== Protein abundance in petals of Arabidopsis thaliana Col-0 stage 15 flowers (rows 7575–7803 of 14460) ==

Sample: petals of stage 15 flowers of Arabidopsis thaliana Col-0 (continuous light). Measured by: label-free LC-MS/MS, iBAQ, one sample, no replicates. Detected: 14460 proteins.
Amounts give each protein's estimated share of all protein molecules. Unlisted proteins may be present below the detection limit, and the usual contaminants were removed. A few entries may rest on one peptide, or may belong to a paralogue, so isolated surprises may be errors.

symbol,name,share (ppm)
At1g11390,Protein kinase superfamily protein,5.9
PUP5,Probable purine permease 5,5.9
AT5G11850,,5.9
At1g73940,(thale cress) hypothetical protein,5.9
At5g28300,Trihelix transcription factor GTL2,5.9
AVT3A,Amino acid transporter AVT3A,5.9
4CLL4,OPC-6:CoA ligase,5.9
TTL4,TPR repeat-containing thioredoxin TTL4,5.9
At3g14220,GDSL esterase/lipase At3g14220,5.9
At1g12150,WEB family protein At1g12150,5.9
RH22,DEAD-box ATP-dependent RNA helicase 22,5.9
GAUT3,Probable galacturonosyltransferase 3,5.9
THA1,Low-specificity L-threonine aldolase 1,5.9
At1g64840,F-box/kelch-repeat protein At1g64840,5.9
At2g01460,P-loop containing nucleoside triphosphate hydrolases superfamily protein,5.9
At2g43240,CMP-sialic acid transporter 2,5.8
IRX9H,"Probable beta-1,4-xylosyltransferase IRX9H",5.8
ABCI10,ABC transporter I family member 10,5.8
At3g26700,non-specific serine/threonine protein kinase,5.8
CYCH1-1,Cyclin-H1-1,5.8
At1g24300,GYF domain-containing protein,5.8
CAMTA6,Calmodulin-binding transcription activator 6,5.8
AT5G37530,,5.8
At2g03420,Uncharacterized protein At2g03420,5.8
At3g08890,DUF538 family protein,5.8
At4g35240,"DNA-directed RNA polymerase subunit beta, putative (DUF630 and DUF632)",5.8
At5g62865,(thale cress) hypothetical protein,5.8
At1g68580,Agenet and bromo-adjacent homology (BAH) domain-containing protein,5.8
At4g39840,Cell wall integrity/stress response component-like protein,5.8
At5g16930,AAA+ ATPase domain-containing protein,5.8
At5g48680,At5g48680,5.8
AP1,Floral homeotic protein APETALA 1,5.8
At3g51620,Uncharacterized protein At3g51620,5.8
AFB3,Protein AUXIN SIGNALING F-BOX 3,5.8
PGM48,"Plastoglobule-localized metallopeptidase 48, chloroplastic",5.8
APUM24,Pumilio homolog 24,5.8
RH5,DEAD-box ATP-dependent RNA helicase 5,5.8
CDKD-2,Cyclin-dependent kinase D-2,5.8
LPXC5,,5.8
PHT1-6,Probable inorganic phosphate transporter 1-6,5.8
RDM4,RNA-directed DNA methylation 4,5.8
At3g60910,S-adenosyl-L-methionine-dependent methyltransferases superfamily protein,5.8
B'BETA,Serine/threonine protein phosphatase 2A 57 kDa regulatory subunit B' beta isoform,5.8
XRN2,5'-3' exoribonuclease 2,5.8
DEGP14,Putative protease Do-like 14,5.8
At1g24267,"BZIP transcription factor, putative (DUF1664)",5.8
At3g50860,AP-3 complex subunit sigma,5.8
GRP23,Pentatricopeptide repeat-containing protein At1g10270,5.8
At4g32560,Paramyosin-like protein,5.8
UNI,Disease resistance protein UNI,5.8
At2g44830,non-specific serine/threonine protein kinase,5.8
PTAC2,"Pentatricopeptide repeat-containing protein At1g74850, chloroplastic",5.8
At1g69680,(thale cress) hypothetical protein,5.8
At5g17840,(thale cress) hypothetical protein,5.8
At4g39110,Probable receptor-like protein kinase At4g39110,5.8
At2g38430,DUF7903 domain-containing protein,5.8
At5g25590,Uncharacterized protein,5.8
At2g45630,Putative glycerate dehydrogenase,5.7
HOP3,Hsp70-Hsp90 organizing protein 3,5.7
ZAT5,Zinc finger protein ZAT5,5.7
RBOHD,Respiratory burst oxidase homolog protein D,5.7
At3g17340,ARM repeat superfamily protein,5.7
At1g79020,Enhancer of polycomb-like protein,5.7
At2g31432,Plant invertase/pectin methylesterase inhibitor superfamily protein,5.7
At4g26160,"Thioredoxin-like 2-1, chloroplastic",5.7
At3g12640,RNA binding (RRM/RBD/RNP motifs) family protein,5.7
At1g31760,DM2 domain-containing protein,5.7
KRP6,Cyclin-dependent kinase inhibitor 6,5.7
At1g36320,Uncharacterized protein,5.7
4CL2,4-coumarate--CoA ligase 2,5.7
MED13,Mediator of RNA polymerase II transcription subunit 13,5.7
PMIR1,Protein PLASTID MOVEMENT IMPAIRED 1-RELATED 1,5.7
At3g12345,(thale cress) hypothetical protein,5.7
At4g30140,GDSL esterase/lipase At4g30140,5.7
At4g30620,"Nucleoid-associated protein At4g30620, chloroplastic",5.7
HVA22A,HVA22-like protein a,5.7
AT3G13670,,5.7
At4g27745,Protein yippee-like At4g27745,5.7
AHK3,Histidine kinase 3,5.7
At5g51520,(thale cress) hypothetical protein,5.7
At2g42040,Expressed protein,5.7
CSU2,Protein COP1 SUPPRESSOR 2,5.7
KCS8,3-ketoacyl-CoA synthase 8,5.7
At3g56210,ARM repeat superfamily protein,5.7
At1g66510,AAR2 protein family,5.7
RRL,Protein RETARDED ROOT GROWTH-LIKE,5.7
AT5G51150,,5.7
HMA4,Putative cadmium/zinc-transporting ATPase HMA4,5.7
BIM1,Transcription factor BIM1,5.7
S-RBP11,"Small RNA-binding protein 11, chloroplastic",5.7
At5g13970,U5 small nuclear ribonucleoprotein TSSC4,5.7
At1g07020,Uncharacterized protein At1g07020,5.7
At4g25870,At4g25870,5.7
CM1,"Chorismate mutase 1, chloroplastic",5.7
At3g18640,Zinc finger CCCH domain-containing protein 38,5.6
NAC029,NAC transcription factor 29,5.6
At1g20670,Uncharacterized protein At1g20670,5.6
NUP93B,Nuclear pore complex protein NUP93B,5.6
SMO2-2,Methylsterol monooxygenase 2-2,5.6
DSPTP1B,Dual specificity protein phosphatase 1B,5.6
At3g54240,Hydrolase,5.6
AT1G07030,,5.6
At3g11880,AT3g11880/F26K24_17,5.6
PSD,Exportin-T,5.6
RER1,"Protein RETICULATA-RELATED 1, chloroplastic",5.6
DCP5-L,Decapping 5-like protein,5.6
At4g04190,Transmembrane protein,5.6
At5g18250,Transmembrane protein,5.6
ICR2,"Interactor of constitutive active ROPs 2, chloroplastic",5.6
MPK17,Mitogen-activated protein kinase 17,5.6
CCME,"Cytochrome c-type biogenesis protein CcmE homolog, mitochondrial",5.6
CDS1,Phosphatidate cytidylyltransferase 1,5.6
TOM2AH3,Tetraspanin-19,5.6
At3g09470,UNC93-like protein 3,5.6
AT1G07705,,5.6
At5g65910,BSD domain-containing protein,5.6
CSTF50,Cleavage stimulation factor subunit 50,5.6
TSC10A,3-dehydrosphinganine reductase TSC10A,5.6
At5g11960,Probable magnesium transporter NIPA9,5.6
LAX3,Auxin transporter-like protein 3,5.6
At5g67220,tRNA-dihydrouridine(16/17) synthase [NAD(P)(+)],5.6
PMEI2,Pectinesterase inhibitor 2,5.6
At5g19900,PRLI-interacting factor A,5.6
At5g25520,SPOC domain / Transcription elongation factor S-II protein,5.6
GT11,Probable xyloglucan galactosyltransferase GT11,5.6
GTE7,Transcription factor GTE7,5.6
ERCC1,DNA excision repair protein ERCC-1,5.6
At2g20950,Phospholipase-like protein (PEARLI 4) family protein,5.6
PDS5D,Sister chromatid cohesion protein PDS5 homolog D,5.6
EDR1,Serine/threonine-protein kinase EDR1,5.6
At1g12760,E3 ubiquitin-protein ligase At1g12760,5.6
PEX10,Peroxisome biogenesis factor 10,5.6
At2g18560,Putative flavonol 3-O-glucosyltransferase,5.6
MES12,"Putative methylesterase 12, chloroplastic",5.6
DPB,Transcription factor-like protein DPB,5.6
ABCB9,ABC transporter B family member 9,5.6
At1g65280,DNAJ heat shock N-terminal domain-containing protein,5.6
RPSaB,Small ribosomal subunit protein uS2y,5.6
At1g11170,Lysine ketoglutarate reductase trans-splicing-like protein (DUF707),5.5
At1g71680,Lysine histidine transporter-like 5,5.5
CLC-B,Chloride channel protein CLC-b,5.5
ZIP4,"Zinc transporter 4, chloroplastic",5.5
At5g13260,Coiled-coil domain-containing protein SCD2,5.5
BPC6,Protein BASIC PENTACYSTEINE6,5.5
VLN1,Villin-1,5.5
MTA,N(6)-adenosine-methyltransferase MT-A70-like,5.5
At3g29760,Mitochondrial import inner membrane translocase subunit TIM50,5.5
At4g01090,AT4G01090 protein,5.5
At2g35736,Uncharacterized protein,5.5
FIPS5,FIP1[V]-like protein,5.5
At5g17670,GPI inositol-deacylase,5.5
SGF29A,SAGA-associated factor 29 homolog A,5.5
At4g09630,Transmembrane protein (DUF616),5.5
At5g57230,Thioredoxin superfamily protein,5.5
HEMA2,"Glutamyl-tRNA reductase 2, chloroplastic",5.5
At5g56530,Neprosin PEP catalytic domain-containing protein,5.5
PBL21,Probable serine/threonine-protein kinase PBL21,5.5
At3g15770,Gag1-like clamp domain-containing protein,5.5
BBX19,B-box zinc finger protein 19,5.5
TAF12,Transcription initiation factor TFIID subunit 12,5.5
At5g63010,Diphthine methyltransferase,5.5
SRF4,Protein STRUBBELIG-RECEPTOR FAMILY 4,5.5
CTF2B,,5.5
PUB3,U-box domain-containing protein 3,5.5
RER6,"Protein RETICULATA-RELATED 6, chloroplastic",5.5
SAT2,Serine acetyltransferase 2,5.5
DPD1,"Exonuclease DPD1, chloroplastic/mitochondrial",5.5
NFYA3,Nuclear transcription factor Y subunit A-3,5.5
HIRA,Protein HIRA,5.5
GA2OX2,Gibberellin 2-beta-dioxygenase 2,5.5
At4g27620,Intracellular protein transporter,5.5
PTAC3,,5.5
DALL2,"Phospholipase A1-Igamma3, chloroplastic",5.5
SFH3,Phosphatidylinositol/phosphatidylcholine transfer protein SFH3,5.5
At1g79820,Probable plastidic glucose transporter 3,5.5
TPST,Protein-tyrosine sulfotransferase,5.5
At5g63000,"Complex I assembly factor TIMMDC1, mitochondrial",5.5
SWC4,SWR1-complex protein 4,5.5
At1g31410,Uncharacterized protein At1g31410,5.5
At3g17430,Probable sugar phosphate/phosphate translocator At3g17430,5.5
At5g55125,Ribosomal protein L31,5.5
At2g05590,TLDc domain-containing protein,5.5
XLG3,Extra-large guanine nucleotide-binding protein 3,5.5
NRPC2,DNA-directed RNA polymerase III subunit 2,5.5
RPOT2,"DNA-directed RNA polymerase 2, chloroplastic/mitochondrial",5.5
At4g35335,CMP-sialic acid transporter 4,5.5
AT4G10030,,5.4
ATL45,Probable E3 ubiquitin-protein ligase ATL45,5.4
B1L,Protein BYPASS1-LIKE,5.4
At1g56220,Dormancy-associated protein homolog 3,5.4
At1g31020,"Thioredoxin O2, mitochondrial",5.4
LARP1B,La-related protein 1B,5.4
At5g12980,Uncharacterized protein At5g12980,5.4
At5g62340,(thale cress) hypothetical protein,5.4
At3g51470,Probable protein phosphatase 2C 47,5.4
ChiC,Class V chitinase,5.4
SAP6,Zinc finger A20 and AN1 domain-containing stress-associated protein 6,5.4
CP1,Calcium-binding protein CP1,5.4
At4g08300,WAT1-related protein At4g08300,5.4
At4g23530,"ROH1, putative (DUF793)",5.4
RPN5B,26S proteasome non-ATPase regulatory subunit 12 homolog B,5.4
PCMP-E16,Pentatricopeptide repeat-containing protein At5g39350,5.4
HVA22F,HVA22-like protein f,5.4
BEL1,Homeobox protein BEL1 homolog,5.4
At5g16950,Uncharacterized protein,5.4
ATTI4,Defensin-like protein 196,5.4
OPR2,12-oxophytodienoate reductase 2,5.4
KCS20,3-ketoacyl-CoA synthase 20,5.4
At4g14385,Chromatin modification-related protein MEAF6,5.4
At1g56080,(thale cress) hypothetical protein,5.4
AT4G17010,,5.4
At1g07650,Probable LRR receptor-like serine/threonine-protein kinase At1g07650,5.4
ARF31,B3 domain-containing protein At2g36080,5.4
CBSDUFCH1,"Putative DUF21 domain-containing protein At3g13070, chloroplastic",5.4
At3g48800,(thale cress) hypothetical protein,5.4
ABCB29,"ABC transporter B family member 29, chloroplastic",5.4
At1g27385,Uncharacterized protein At1g27385,5.4
At3g52240,Transcriptional regulator ATRX,5.4
At4g37310,Cytochrome P450 like protein,5.4
At4g30330,Small nuclear ribonucleoprotein E,5.4
At5g58300,Probable inactive receptor kinase At5g58300,5.4
NFXL2,NF-X1-type zinc finger protein NFXL2,5.4
AT4G00420,,5.4
RPS25D,Small ribosomal subunit protein eS25x,5.4
CIPK23,CBL-interacting serine/threonine-protein kinase 23,5.4
SINAT2,E3 ubiquitin-protein ligase SINAT2,5.4
GTF2H2,General transcription factor IIH subunit 2,5.4
VPS3,Vacuolar sorting protein 3,5.3
At2g26470,Uncharacterized protein At2g26470,5.3